Title: Docosyl p-coumarate

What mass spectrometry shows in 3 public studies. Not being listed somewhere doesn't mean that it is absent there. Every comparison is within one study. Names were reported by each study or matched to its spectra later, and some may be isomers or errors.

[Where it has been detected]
* root (Arabidopsis thaliana) — 2 studies
* seed (Arabidopsis thaliana) — 1 study
* shoot (Arabidopsis thaliana) — 1 study